**Phospholipid species in Saccharomyces cerevisiae expressing plasma-membrane-targeted CFAse compared with an empty-vector control**

Yeast cells expressed the Escherichia coli cyclopropane-fatty-acyl phospholipid synthase (CFAse), fused to mCherry and to the PH domain of Osh1, which directs it to the plasma membrane. The enzyme uses S-adenosyl methionine to convert fatty acyl double bonds into cyclopropane rings, adding 14 Da to a lipid. Whole-cell phospholipids were compared with those of cells carrying an empty vector.

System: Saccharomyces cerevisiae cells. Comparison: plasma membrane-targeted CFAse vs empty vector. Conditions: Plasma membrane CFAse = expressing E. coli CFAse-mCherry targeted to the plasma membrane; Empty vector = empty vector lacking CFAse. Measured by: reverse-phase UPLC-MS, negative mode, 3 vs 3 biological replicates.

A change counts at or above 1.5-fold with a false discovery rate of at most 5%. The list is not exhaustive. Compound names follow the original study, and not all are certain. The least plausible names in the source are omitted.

Of 9 compounds tested, none was higher and 2 lower in “Plasma membrane CFAse” than in “Empty vector”.

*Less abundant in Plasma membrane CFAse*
PI 32:2 [2.1x, 3/3 agree, q=0.02]
PS 32:2 [1.7x, 3/3 agree, q=0.02]

PI 32:2 and PS 32:2 decline, and both are species with two double bonds available for modification. Their loss represents conversion into cyclopropane forms measured at a separate mass, not a depletion of those phospholipid classes.